== Headspace volatiles of Medicago truncatula leaves from plants sharing an arbuscular mycorrhizal network ==

Leaves were taken from Medicago truncatula R108 receiver plants grown beside a sender plant, with roots of both linked by hyphae of the arbuscular mycorrhizal fungus Rhizophagus irregularis. The network was either left intact or cut, and the sender was then given water or wounding plus flg22, a bacterial flagellin peptide that triggers immune responses. Frozen leaf tissue was heated in sealed vials and the released volatiles were identified by headspace GC-MS. This list covers all conditions together.

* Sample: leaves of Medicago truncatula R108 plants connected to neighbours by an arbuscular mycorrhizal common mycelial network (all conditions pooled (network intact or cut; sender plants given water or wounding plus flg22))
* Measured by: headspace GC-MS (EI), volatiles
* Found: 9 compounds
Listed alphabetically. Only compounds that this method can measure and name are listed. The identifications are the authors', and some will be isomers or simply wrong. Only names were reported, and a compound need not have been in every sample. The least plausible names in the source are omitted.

* 2,4-Heptadienal
* 2-(2-Pentenyl)furan
* Acetic acid
* Benzaldehyde
* beta-Cyclocitral
* beta-Ionone
* Linalool
* Myrcene
* Phenylacetaldehyde

The compounds come from several well-known leaf volatile routes. 2,4-Heptadienal and 2-(2-pentenyl)furan are lipoxygenase-derived fatty acid breakdown products, beta-cyclocitral and beta-ionone are carotenoid cleavage products, linalool and myrcene are monoterpenes, and benzaldehyde and phenylacetaldehyde are benzenoid volatiles. Because the tissue was heated before sampling, some of these may partly form during analysis.